## Lipid species detected in human vastus lateralis muscle biopsies by reverse-phase LC-MS (positive mode)

Thigh muscle (vastus lateralis) biopsies were obtained from young adults and from older adults who were normally active, long-term exercise-trained or physically impaired, before and immediately after one hour of submaximal cycling in the fasted state. Lipids were extracted from freeze-dried tissue, separated by reverse-phase chromatography and detected in positive ion mode, which favours choline-containing lipids, neutral lipids and acylcarnitines. The names identified across all biopsies are listed, without amounts.

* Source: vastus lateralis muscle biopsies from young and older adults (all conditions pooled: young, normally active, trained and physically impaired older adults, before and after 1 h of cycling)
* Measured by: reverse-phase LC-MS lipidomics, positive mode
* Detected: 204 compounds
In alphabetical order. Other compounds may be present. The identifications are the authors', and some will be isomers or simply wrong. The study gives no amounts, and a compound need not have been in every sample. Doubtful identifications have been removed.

* CAR 10:0
* CAR 10:1
* CAR 12:1
* CAR 14:0
* CAR 14:1
* CAR 14:2
* CAR 16:0
* CAR 16:1
* CAR 18:0
* CAR 18:1
* CAR 18:2
* CE 16:0
* CE 16:1
* CE 18:0
* CE 18:1
* CE 18:2
* CE 18:3
* CE 20:3
* CE 20:4
* CE 20:5
* CE 22:6
* Cer 18:1;O2/24:0
* Cer 34:1;O2
* Cer 36:1;O2
* Cer 38:1;O2
* Cer 40:1;O2
* Cer 42:2;O2
* CL 70:6
* CL 70:7
* CL 70:8
* CL 72:6
* CL 72:7
* CL 72:8
* DG 32:0
* DG 32:1
* DG 32:2
* DG 34:0
* DG 34:1
* DG 34:2
* DG 34:3
* DG 36:0
* DG 36:1
* DG 36:2
* DG 36:3
* DG 36:4
* DG 38:3
* DG 38:4
* DG 38:5
* Hex2Cer 34:1;O2
* Hex2Cer 42:1;O2
* Hex2Cer 42:2;O2
* HexCer 34:1;O2
* HexCer 40:1;O2
* HexCer 42:1;O2
* HexCer 42:2;O2
* LPC 15:0
* LPC 16:0
* LPC 16:1
* LPC 17:0
* LPC 18:0
* LPC 18:1
* LPC 18:2
* LPC 18:3
* LPC 20:1
* LPC 20:2
* LPC 20:3
* LPC 20:4
* LPC 20:5
* LPC 22:4
* LPC 22:5
* LPC 22:6
* LPC O-16:0
* LPC O-18:0
* LPC O-18:1
* LPC P-16:0
* LPC P-18:0
* LPC P-18:1
* PC 30:0
* PC 32:0
* PC 32:1
* PC 32:2
* PC 33:1
* PC 33:2
* PC 34:0
* PC 34:1
* PC 34:2
* PC 34:3
* PC 35:1
* PC 35:2
* PC 36:1
* PC 36:2
* PC 36:3
* PC 36:4
* PC 36:5
* PC 36:6
* PC 38:3
* PC 38:4
* PC 38:5
* PC 38:6
* PC 40:4
* PC 40:5
* PC 40:6
* PC 40:7
* PC O-32:0
* PC O-32:1
* PC O-34:0
* PC O-34:1
* PC O-34:2
* PC O-36:1
* PC O-36:2
* PC O-38:5
* PC P-32:0
* PC P-32:1
* PC P-34:0
* PC P-34:1
* PC P-34:2
* PC P-34:4
* PC P-36:1
* PC P-36:2
* PC P-36:3
* PC P-36:5
* PC P-38:4
* PC P-38:5
* PC P-38:6
* PC P-40:5
* PC P-40:6
* PS 34:1
* PS 36:1
* PS 36:2
* PS 38:4
* PS 40:4
* PS 40:5
* SM 32:1;O2
* SM 33:1;O2
* SM 34:0;O2
* SM 34:1;O2
* SM 34:2;O2
* SM 36:1;O2
* SM 36:2;O2
* SM 38:1;O2
* SM 38:2;O2
* SM 39:1;O2
* SM 39:2;O2
* SM 40:1;O2
* SM 40:2;O2
* SM 41:1;O2
* SM 41:2;O2
* SM 42:1;O2
* SM 42:2;O2
* SM 43:1;O2
* SM 43:2;O2
* SM 44:1;O2
* SM 44:2;O2
* TG 44:1
* TG 44:2
* TG 46:0
* TG 46:1
* TG 46:2
* TG 47:1
* TG 47:2
* TG 48:0
* TG 48:1
* TG 48:2
* TG 48:3
* TG 49:1
* TG 49:2
* TG 49:3
* TG 50:0
* TG 50:1
* TG 50:2
* TG 50:3
* TG 50:4
* TG 51:1
* TG 51:2
* TG 51:3
* TG 52:0
* TG 52:1
* TG 52:2
* TG 52:3
* TG 52:4
* TG 52:5
* TG 52:6
* TG 53:1
* TG 53:2
* TG 53:3
* TG 53:4
* TG 54:0
* TG 54:1
* TG 54:2
* TG 54:3
* TG 54:4
* TG 54:5
* TG 54:6
* TG 54:7
* TG 55:2
* TG 55:3
* TG 56:1
* TG 56:2
* TG 56:3
* TG 56:4
* TG 56:5
* TG 56:6
* TG 56:7
* TG 56:8

Triacylglycerols make up the largest set of species, alongside diacylglycerols, cholesteryl esters, phosphatidylcholines and sphingomyelins. Muscle stores triacylglycerol in intramyocellular droplets, but a biopsy can also contain adipocytes and blood between fibres, which add neutral lipids. Medium- and long-chain acylcarnitines, the form in which fatty acids enter mitochondria for oxidation, are also detected.